## 1-Propanol

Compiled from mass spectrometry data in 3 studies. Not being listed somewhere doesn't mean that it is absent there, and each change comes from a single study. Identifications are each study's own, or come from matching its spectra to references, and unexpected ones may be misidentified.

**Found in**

feces (Homo sapiens)  1 study
wine (Vitis vinifera with Saccharomyces cerevisiae with Torulaspora delbrueckii with Lachancea thermotolerans with Pichia kluyveri with Metschnikowia pulcherrima with Starmerella bacillaris with Kazachstania aerobia)  1 study
cheese (microbial community with Bos taurus)  1 study

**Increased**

model smear-ripened cheese made from pasteurized cow's milk with a defined yeast and bacterial community; ripening day 31 vs day 7, complete community: 2.7x (n=3, technical repeats)

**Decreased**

model smear-ripened cheese made from pasteurized cow's milk with a defined yeast and bacterial community; Debaryomyces hansenii omitted vs complete community, day 31: 2.3x (n=3, technical repeats)